## TG 58:5

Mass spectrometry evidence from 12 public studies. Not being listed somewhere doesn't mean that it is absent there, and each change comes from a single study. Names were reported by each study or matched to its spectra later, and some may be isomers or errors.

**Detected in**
blood plasma (Homo sapiens)	2 studies
seed (Chenopodium album)	1 study
seed (Chenopodium formosanum)	1 study
seed (Chenopodium quinoa)	1 study
neuroblastoma PDX-derived organoid cells (Homo sapiens)	1 study
breast milk (Homo sapiens)	1 study
SH-SY5Y cells (Homo sapiens)	1 study
blood serum (Homo sapiens)	1 study
esophageal squamous cell carcinoma cells (Homo sapiens)	1 study
monocyte-derived macrophages (Homo sapiens with Mycobacterium tuberculosis)	1 study
leaf (Solanum lycopersicum)	1 study
fruit pericarp (Solanum lycopersicum)	1 study

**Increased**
megakaryocytes from bone marrow of C57BL/6J mice | day 7 thrombopoietin culture vs freshly isolated day 0 | 31-fold (n=3)

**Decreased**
SV40 large T-immortalized mouse embryonic fibroblasts | A769662 (8 h) vs DMSO | 4.5-fold (n=3)
SV40 large T-immortalized mouse embryonic fibroblasts | A769662 plus erastin vs erastin alone (8 h) | 3.3-fold (n=3)